## S-Lactoylglutathione

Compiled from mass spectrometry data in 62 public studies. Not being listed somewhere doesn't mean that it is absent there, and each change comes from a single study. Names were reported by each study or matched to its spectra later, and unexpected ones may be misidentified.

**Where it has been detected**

  liver (Mus musculus); 12 studies
  gastrocnemius muscle (Mus musculus); 2 studies
  brain (Mus musculus); 2 studies
  cultured cells (Saccharomyces cerevisiae); 2 studies
  jejunal mucosa (Anas platyrhynchos); 1 study
  skeletal muscle (Capra hircus); 1 study
  liver (Capra hircus); 1 study
  ovary (Capra hircus); 1 study
  uterus (Capra hircus); 1 study
  lung (Gallus gallus); 1 study
  lung (Gallus gallus with Avian orthoavulavirus 1); 1 study
  root (Glycine max); 1 study
  HONE-1 cells (Homo sapiens); 1 study
  T47D cells (Homo sapiens); 1 study
  NCI-H28 cells (Homo sapiens); 1 study
  HCT116 cells (Homo sapiens); 1 study
  HK-2 cells (Homo sapiens); 1 study
  HEK293 cells (Homo sapiens); 1 study
  diabetic foot ulcer (Homo sapiens with Staphylococcus aureus); 1 study
  AGS cells (Homo sapiens); 1 study
  CD14+ monocytes (Homo sapiens); 1 study
  glioma cells (Homo sapiens); 1 study
  gastric cancer cell lines (Homo sapiens); 1 study
  Ramos cells (Homo sapiens); 1 study
  B cells (Homo sapiens with Human gammaherpesvirus 4); 1 study
  HEK293T cells (Homo sapiens); 1 study
  MCF-7 cells (Homo sapiens); 1 study
  activated T cells (Homo sapiens); 1 study
  glioblastoma xenograft (Homo sapiens with Mus musculus); 1 study
  H9 embryonic stem cells (Homo sapiens); 1 study
  bone marrow-derived dendritic cells (Mus musculus); 1 study
  tumor-associated macrophages (Mus musculus); 1 study
  oral squamous cell carcinoma (Mus musculus); 1 study
  heart left ventricle (Mus musculus); 1 study
  hippocampus (Mus musculus); 1 study
  colon (Mus musculus); 1 study
  hepatocellular carcinoma (Mus musculus); 1 study
  MSIE cells (Mus musculus); 1 study
  liver tumor (Mus musculus); 1 study
  lung (Mus musculus); 1 study
  NIH-3T3 cells (Mus musculus); 1 study
  skeletal muscle (Mus musculus); 1 study
  cerebral cortex (Mus musculus); 1 study
  quadriceps muscle (Mus musculus); 1 study
  embryonic fibroblasts (Mus musculus); 1 study
  bone marrow-derived macrophages (Mus musculus); 1 study
  striatum (Mus musculus); 1 study
  longissimus dorsi muscle (Ovis aries); 1 study
  lung (Rattus norvegicus); 1 study
  cultured cells (Salmonella enterica); 1 study
  Sertoli cells (Sus scrofa); 1 study
  longissimus dorsi muscle (Sus scrofa); 1 study

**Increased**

  bone marrow-derived macrophages from male C57BL/6 mice, differentiated with L929-conditioned medium; LPS (6 h) vs unstimulated: 5.1-fold (n=4)
  brain tissue (cortex, hippocampus and thalamus) of male C57BL/6J mice; stroke ipsilateral vs sham, 2 weeks: 4.6-fold (n=6)
  brain tissue (cortex, hippocampus and thalamus) of male C57BL/6J mice; stroke ipsilateral vs sham, 4 weeks: 1.7-fold (n=6)
  brain tissue (cortex, hippocampus and thalamus) of male C57BL/6J mice; stroke ipsilateral vs sham, 8 weeks: 1.7-fold (n=6)
  human H9 embryonic stem cells; PRODH knockdown vs scrambled shRNA, primed state: 1.9-fold (n=6)
  human nasopharyngeal carcinoma HONE-1 cells; IDH1 overexpression vs empty vector: 1.8-fold (n=6)
  roots of soybean (Glycine max) plants; salt stress vs untreated: 2.2-fold (n=4)

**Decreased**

  bone marrow-derived dendritic cells differentiated with GM-CSF from C57BL/6 mice; nano-granulated zoledronate (24 h) vs PBS: 4.5-fold (n=5)
  mouse RAW 264.7 macrophage cells; H. pylori PMSS1 infection vs uninfected: 2.8-fold (n=4)

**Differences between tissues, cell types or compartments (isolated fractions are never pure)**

  brain tissue (cortex, hippocampus and thalamus) of male C57BL/6J mice; ipsilateral vs contralateral hemisphere, 2 weeks after stroke: 2.2-fold higher (n=6)
  brain tissue (cortex, hippocampus and thalamus) of male C57BL/6J mice; ipsilateral vs contralateral hemisphere, 4 weeks after stroke: 1.8-fold higher (n=7)
  brain tissue (cortex, hippocampus and thalamus) of male C57BL/6J mice; ipsilateral vs contralateral hemisphere, 8 weeks after stroke: 2.3-fold higher (n=6)